**FA 18:1**

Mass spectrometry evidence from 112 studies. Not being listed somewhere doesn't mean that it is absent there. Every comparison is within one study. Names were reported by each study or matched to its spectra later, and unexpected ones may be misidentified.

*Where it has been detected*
blood serum (Homo sapiens)  8 studies
blood plasma (Homo sapiens)  7 studies
heart (Mus musculus)  6 studies
feces (Mus musculus)  5 studies
cultured cells (Pseudomonas aeruginosa)  3 studies
HCT116 cells (Homo sapiens)  2 studies
blood serum (Mus musculus)  2 studies
liver (Mus musculus)  2 studies
colon (Mus musculus)  2 studies
salivary gland (Aedes aegypti)  1 study
seed (Arabidopsis thaliana)  1 study
thallus (Asterella gracilis)  1 study
thallus (Athalamia hyalina)  1 study
coelomic fluid (Azumapecten farreri)  1 study
cultured cells (Candida glabrata)  1 study
seed (Chenopodium quinoa)  1 study
sperm (Crassostrea gigas)  1 study
oocytes (Crassostrea gigas)  1 study
kidney marrow (Danio rerio)  1 study
cultured cells (Emiliania huxleyi)  1 study
cultured cells (Emiliania huxleyi with Emiliania huxleyi virus)  1 study
biofilm (Enterococcus faecalis)  1 study
hemolymph (Euprymna scolopes)  1 study
blood (Homo sapiens)  1 study
iPSC-derived neural cells (Homo sapiens)  1 study
HEK293T cells (Homo sapiens)  1 study
skin (Homo sapiens)  1 study
skeletal muscle (Homo sapiens)  1 study
heart left ventricle (Homo sapiens)  1 study
colostrum (Homo sapiens)  1 study
diabetic foot ulcer (Homo sapiens with Staphylococcus aureus)  1 study
NCI-H460 cells (Homo sapiens)  1 study
HEC-1-B cells (Homo sapiens)  1 study
tear fluid (Homo sapiens)  1 study
N/TERT-1 cells (Homo sapiens)  1 study
786-O xenograft tumor (Homo sapiens with Mus musculus)  1 study
saliva (Homo sapiens)  1 study
esophageal squamous cell carcinoma cells (Homo sapiens)  1 study
brain organoids (Homo sapiens)  1 study
neuroepithelial stem cells (Homo sapiens)  1 study
Jurkat cells (Homo sapiens)  1 study
MOLT-16 cells (Homo sapiens)  1 study
corpus callosum (Homo sapiens)  1 study
PANC-1 cells (Homo sapiens)  1 study
SW1990 cells (Homo sapiens)  1 study
colon (Macaca fascicularis)  1 study
thallus (Mannia fragrans)  1 study
gastrocnemius muscle (Mus musculus)  1 study
embryonic fibroblasts (Mus musculus)  1 study
blood plasma (Mus musculus)  1 study
epidermis (Mus musculus)  1 study
enthesis interstitial fluid (Mus musculus)  1 study
testis (Mus musculus)  1 study
bone marrow-derived osteoclasts (Mus musculus)  1 study
RAW264.7 cells (Mus musculus)  1 study
skin wound (Mus musculus)  1 study
skin (Mus musculus)  1 study
tear fluid (Mus musculus)  1 study
C2C12 cells (Mus musculus)  1 study
inner ear (Mus musculus)  1 study
brown adipose tissue (Mus musculus)  1 study
kidney (Mus musculus)  1 study
cecal contents (Mus musculus)  1 study
glioma (Mus musculus)  1 study
cerebral cortex (Mus musculus)  1 study
retina (Mus musculus)  1 study
colon contents (Mus musculus)  1 study
colonic contents (Ovis aries)  1 study
longissimus dorsi muscle (Ovis aries)  1 study
cultured cells (Pasteurella multocida)  1 study
fruiting body (Pleurotus geesteranus)  1 study
feces (Rattus norvegicus)  1 study
kidney (Rattus norvegicus)  1 study
blood serum (Rattus norvegicus)  1 study
blood plasma (Rattus norvegicus)  1 study
thallus (Reboulia hemisphaerica)  1 study
thallus (Riccia beyrichiana)  1 study
thallus (Riccia bifurca)  1 study
thallus (Riccia canaliculata)  1 study
thallus (Riccia cavernosa)  1 study
thallus (Riccia ciliifera)  1 study
thallus (Riccia gothica)  1 study
thallus (Riccia gougetiana)  1 study
thallus (Riccia sorocarpa)  1 study
thallus (Riccia subbifurca)  1 study
blood serum (Sus scrofa)  1 study
biceps femoris muscle (Sus scrofa)  1 study
backfat (Sus scrofa)  1 study
liver (Sus scrofa)  1 study
larva (Tenebrio molitor)  1 study
larva (Thitarodes xiaojinensis)  1 study
larva (Thitarodes xiaojinensis with Ophiocordyceps sinensis)  1 study
berry (Vitis vinifera)  1 study
rhizosphere (microbial community)  1 study
rhizosphere soil (microbial community)  1 study

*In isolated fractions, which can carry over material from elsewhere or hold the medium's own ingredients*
cultured cells, membranes (Akkermansia muciniphila)  1 study
cultured cells, membranes (Escherichia coli)  1 study
cultured cells, membranes (Fusobacterium nucleatum)  1 study
cultured cells, membranes (Fusobacterium varium)  1 study
Huh7 cells, Golgi apparatus (Homo sapiens)  1 study
PANC-1 cells, culture medium (Homo sapiens)  1 study
skin surface, fingerprint residue (Homo sapiens)  1 study
cultured cells, culture medium (Lacticaseibacillus rhamnosus)  1 study
cultured cells, culture medium (Limosilactobacillus fermentum)  1 study
bone marrow-derived macrophages, culture medium (Mus musculus)  1 study

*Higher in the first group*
citrate blood plasma from adults | critical vs non-critical COVID-19 | 1.8x (n=18)
human blood serum | traumatic intracerebral hemorrhage vs controls | 2x (n=10)
mouse C2C12 cells | brown adipocyte-like differentiation (96 h) vs undifferentiated, wild type | 1.5x (n=3)
Candida glabrata cells incubated in DMEM | ASN2 deletion vs wild type, both 3 h in DMEM | 1.6x (n=6)
LB broth culture supernatant for Sphingomonas paucimobilis | Sphingomonas paucimobilis-conditioned vs uninoculated LB medium | 2.6x (n=3)
colonic feces of Sprague-Dawley rats | podophyllotoxin vs control | 7.1x (n=7)
feces of male C57BL/6J mice | cefaclor exposure vs no antibiotic | 1.6x (n=10)
heart tissue of mice | two-hit HFpEF (high-fat diet + L-NAME) vs control | 1.7x (n=3)

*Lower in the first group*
blood serum of BALB/c mice | co-housed with pet store mice (4 weeks) vs specific pathogen-free, BALB/c | 2x (n=6)
blood serum of adults | end-stage renal disease vs healthy | 1.5x (n=68)
colon tissue of male C57BL/6 mice | DSS-induced colitis vs healthy control | 4.1x (n=6)
SV40 large T-immortalized mouse embryonic fibroblasts | A769662 (8 h) vs DMSO | 1.6x (n=3)
SV40 large T-immortalized mouse embryonic fibroblasts | A769662 plus erastin vs erastin alone (8 h) | 1.7x (n=3)
SV40 large T-immortalized mouse embryonic fibroblasts | TOFA plus erastin vs erastin alone (8 h) | 1.8x (n=3)